PC 14:0_22:6

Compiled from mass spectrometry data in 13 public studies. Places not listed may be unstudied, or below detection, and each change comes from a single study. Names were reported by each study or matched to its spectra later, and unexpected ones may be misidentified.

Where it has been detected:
• blood plasma (Homo sapiens) | 4 studies
• liver (Mus musculus) | 2 studies
• kidney marrow (Danio rerio) | 1 study
• blood (Homo sapiens) | 1 study
• colon (Mus musculus) | 1 study
• blood serum (Mus musculus) | 1 study
• milk (Mus musculus) | 1 study
• eye (Mus musculus) | 1 study
• retina (Mus musculus) | 1 study

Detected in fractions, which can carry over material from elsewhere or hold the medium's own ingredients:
• retina, photoreceptor outer segments (Danio rerio) | 1 study

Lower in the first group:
• liver of female mice fed a high-fat, high-fructose, cholesterol-rich diet | hepatocyte PGC-1α4 overexpression vs Alb-Cre control, females on MASLD diet | 2.5-fold (n=10)
• liver of male mice fed a high-fat, high-fructose, cholesterol-rich diet | hepatocyte PGC-1α4 overexpression vs Alb-Cre control, males on MASLD diet | 2.6-fold (n=11)